# Metformin versus vehicle: plasma metabolites of mice on day 14 of experimental autoimmune myocarditis (HILIC negative mode)

Autoimmune myocarditis was induced in male BALB/c mice by immunization with a cardiac alpha-myosin heavy chain peptide in complete Freund's adjuvant on days 0 and 7. From the first immunization, mice received metformin (200 mg/kg) or water by oral gavage three times a week, and plasma was collected on day 14. Metformin is a biguanide antidiabetic that inhibits mitochondrial complex I and activates AMP-activated protein kinase, and it has anti-inflammatory effects.

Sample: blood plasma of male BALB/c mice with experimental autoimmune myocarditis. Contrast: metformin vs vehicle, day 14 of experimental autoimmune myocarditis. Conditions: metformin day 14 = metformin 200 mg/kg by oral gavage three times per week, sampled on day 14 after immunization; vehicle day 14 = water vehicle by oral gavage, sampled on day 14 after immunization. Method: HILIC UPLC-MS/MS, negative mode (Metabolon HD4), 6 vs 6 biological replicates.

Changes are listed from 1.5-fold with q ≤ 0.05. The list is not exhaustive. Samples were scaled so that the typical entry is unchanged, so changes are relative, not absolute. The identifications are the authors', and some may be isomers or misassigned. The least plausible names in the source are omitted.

Of 99 compounds tested, none was higher and 3 lower in “metformin day 14” than in “vehicle day 14”.

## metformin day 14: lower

| Compound | Fold change | Same direction in |
| --- | --- | --- |
| Glutaric acid | 3.2-fold | 6/6 |
| 2-Oxoglutaric acid | 2.6-fold | 6/6 |
| Hydantoin-5-propionic acid | 2.1-fold | 3/3 |

All three lower compounds are small organic acids: 2-oxoglutarate is a TCA-cycle intermediate, glutarate is an intermediate of lysine and tryptophan catabolism, and hydantoin-5-propionate comes from histidine breakdown. The same difference was not seen between metformin- and water-treated mice on day 21.